== Glucosylceramide species in newborn mouse epidermis across Fatp4 heterozygous, Fatp4 knockout and Fatp1-rescued mice ==

Free lipids were extracted from the epidermis of newborn mice, and their glucosylceramide fraction was measured by direct-infusion high-resolution mass spectrometry. Three genotypes were compared: heterozygous controls, Fatp4 knockouts carrying the wrfr mutation, and knockouts that also carry a Fatp1 transgene. The transgene is driven by the involucrin promoter in suprabasal keratinocytes. FATP4 is an acyl-CoA synthetase that activates very-long and ultralong-chain fatty acids, and knockout mice die soon after birth from a defective skin barrier.

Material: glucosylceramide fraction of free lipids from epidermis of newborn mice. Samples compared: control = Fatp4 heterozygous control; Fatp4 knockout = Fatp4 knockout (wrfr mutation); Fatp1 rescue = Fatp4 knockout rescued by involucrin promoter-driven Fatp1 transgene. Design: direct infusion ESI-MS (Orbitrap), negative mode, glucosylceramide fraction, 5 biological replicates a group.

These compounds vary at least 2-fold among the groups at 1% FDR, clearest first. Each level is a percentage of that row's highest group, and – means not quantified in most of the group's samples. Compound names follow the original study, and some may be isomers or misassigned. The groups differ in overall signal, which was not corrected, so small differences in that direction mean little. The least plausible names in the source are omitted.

• GlcCer 18:0;O2/26:0  control = 100, Fatp4 knockout = 4, Fatp1 rescue = 85
• GlcCer 17:0;O2/26:0 or GlcCer 18:0;O2/25:0  control = 100, Fatp4 knockout = 10, Fatp1 rescue = 97
• GlcCer 18:0;O2/24:0  control = 100, Fatp4 knockout = 10, Fatp1 rescue = 100
• GlcCer 18:0;O3/26:0  control = 100, Fatp4 knockout = 12, Fatp1 rescue = 100
• GlcCer 18:1;O2/32:0;O(FA 18:2)  control = 100, Fatp4 knockout = 17, Fatp1 rescue = 69
• GlcCer 17:1;O2/26:0 or GlcCer 18:1;O2/25:0  control = 94, Fatp4 knockout = 21, Fatp1 rescue = 100
• GlcCer 17:1;O2/16:0;(2OH)  control = 100, Fatp4 knockout = 25, Fatp1 rescue = 92
• GlcCer 18:0;O3/25:0  control = 100, Fatp4 knockout = 26, Fatp1 rescue = 85
• GlcCer 17:1;O2/34:1;O(FA 18:2) or GlcCer 18:1;O2/33:1;O(FA 18:2)  control = 100, Fatp4 knockout = 23, Fatp1 rescue = 79
• GlcCer 17:1;O2/32:0;O(FA 18:2) or GlcCer 18:1;O2/31:0;O(FA 18:2)  control = 100, Fatp4 knockout = 28, Fatp1 rescue = 74
• GlcCer 18:1;O2/26:1;(2OH)  control = 37, Fatp4 knockout = 100, Fatp1 rescue = 44
• GlcCer 18:1;O2/24:0;(2OH) or GlcCer 16:1;O2/26:0;(3OH)  control = 38, Fatp4 knockout = 100, Fatp1 rescue = 49
• GlcCer 18:1;O2/24:1;(2OH)  control = 44, Fatp4 knockout = 100, Fatp1 rescue = 46
• GlcCer 18:1;O2/22:0;(2OH)  control = 40, Fatp4 knockout = 100, Fatp1 rescue = 43
• GlcCer 18:1;O2/26:1  control = 45, Fatp4 knockout = 100, Fatp1 rescue = 62

Several glucosylceramides with saturated C24–C26 acyl chains on sphinganine or phytosphingosine bases are low in the knockout. So are several linoleate-esterified ω-hydroxy species. These species are largely restored in the Fatp1-rescued mice. In contrast, several α-hydroxy glucosylceramides with 22- to 26-carbon acyl chains, and the non-hydroxy 18:1/26:1 species, peak in the knockout.